Digalactosylglycerol

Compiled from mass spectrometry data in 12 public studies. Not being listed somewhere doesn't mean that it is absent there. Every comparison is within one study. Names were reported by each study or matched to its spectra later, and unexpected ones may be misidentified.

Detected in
* cultured cells (Amphidinium sp.); 1 study
* leaf (Arabidopsis thaliana); 1 study
* leaf (Avena sativa); 1 study
* cultured cells (Chaetoceros sp.); 1 study
* cultured cells (Chromochloris zofingiensis); 1 study
* root (Cucurbita pepo); 1 study
* cultured cells (Ditylum sp.); 1 study
* cultured cells (Dunaliella sp.); 1 study
* seed (Medicago truncatula); 1 study
* rhizome (Paris polyphylla); 1 study
* cultured cells (Phaeodactylum tricornutum); 1 study
* cecal content (Rattus norvegicus); 1 study
* shoot (Solanum tuberosum); 1 study
* cultured cells (Synechococcus sp.); 1 study
* leaf (Zea mays); 1 study

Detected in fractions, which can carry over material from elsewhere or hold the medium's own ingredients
* root exudate, root exudates (Achillea millefolium); 1 study
* root exudate, root exudates (Alopecurus pratensis); 1 study
* root exudate, root exudates (Arrhenatherum elatius); 1 study
* root exudate, root exudates (Dactylis glomerata); 1 study
* root exudate, root exudates (Galium mollugo); 1 study
* root exudate, root exudates (Galium verum); 1 study
* root exudate, root exudates (Lolium perenne); 1 study
* root exudate, root exudates (Plantago lanceolata); 1 study
* root exudate, root exudates (Poa pratensis); 1 study
* root exudate, root exudates (Ranunculus acris); 1 study

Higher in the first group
* roots of Cucurbita pepo cv. Xinhu 105 seedlings | hydrogen-rich water vs water, both with 200 mM NaCl (1 day) | 2x (n=3)

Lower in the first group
* kernels of Chinese chestnut (Castanea mollissima) nuts stored at 2 °C | 6 months vs 0 months of storage at 2 °C, cultivar Yanlong | 2.7x (n=3)
* kernels of Chinese chestnut (Castanea mollissima) nuts stored at 2 °C | 6 months vs 0 months of storage at 2 °C, cultivar Yanshanzaofeng | 2.5x (n=3)